**Cobalamin limitation versus repletion in Thalassiosira pseudonana under saturating light: polar metabolites**

Thalassiosira pseudonana CCMP1335 was grown under saturating light in medium either limited or replete in cobalamin (vitamin B12), and polar metabolites were measured by HILIC positive-mode LC-MS. In this diatom, B12 is the cofactor of methionine synthase, which links the folate and methionine cycles. Methionine also feeds the osmolyte dimethylsulfoniopropionate (DMSP).

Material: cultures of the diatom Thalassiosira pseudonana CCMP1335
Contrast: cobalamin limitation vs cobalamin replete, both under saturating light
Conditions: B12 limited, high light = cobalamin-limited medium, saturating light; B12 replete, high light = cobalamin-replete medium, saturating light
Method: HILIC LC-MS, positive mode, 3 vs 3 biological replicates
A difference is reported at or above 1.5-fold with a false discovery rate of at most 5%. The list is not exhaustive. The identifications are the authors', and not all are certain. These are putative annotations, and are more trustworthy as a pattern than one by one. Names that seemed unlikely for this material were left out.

Of 20 compounds compared, 4 were higher and 7 lower in “B12 limited, high light” than in “B12 replete, high light”.

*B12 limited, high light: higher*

| metabolite | factor | replicates agreeing |
| --- | --- | --- |
| S-Adenosylhomocysteine | 9.4x | 3/3 |
| Arginine | 2.9x | 3/3 |
| Asparagine | 1.9x | 3/3 |
| Proline | 1.5x | 3/3 |

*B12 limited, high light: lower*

| name | factor | replicates agreeing |
| --- | --- | --- |
| Dimethylsulfoniopropionate | 9.9x | 3/3 |
| Lysine | 5.7x | 3/3 |
| Betaine | 5.5x | 3/3 |
| Homoserine | 2.6x | 3/3 |
| Citrulline | 2x | 3/3 |
| Glutamic acid | 1.9x | 3/3 |
| Threonine | 1.5x | 3/3 |

S-adenosylhomocysteine rises about ninefold under limitation. The osmolytes DMSP and glycine betaine drop five- to tenfold, so the osmolyte pool is reorganized. Lysine, homoserine, citrulline and glutamic acid are also lower, while arginine, asparagine and proline are higher.